# PC O-18:0_18:2

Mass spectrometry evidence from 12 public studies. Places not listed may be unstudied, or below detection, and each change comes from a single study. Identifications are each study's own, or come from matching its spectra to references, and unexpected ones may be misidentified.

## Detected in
- blood plasma (Homo sapiens); 3 studies
- liver (Canis lupus familiaris); 1 study
- blood (Homo sapiens); 1 study
- blood serum (Homo sapiens); 1 study
- HEK293T cells (Homo sapiens); 1 study
- NCI-H460 cells (Homo sapiens); 1 study
- HEC-1-B cells (Homo sapiens); 1 study
- corpus callosum (Homo sapiens); 1 study
- SW1990 cells (Homo sapiens); 1 study
- heart (Mus musculus); 1 study
- blood serum (Sus scrofa); 1 study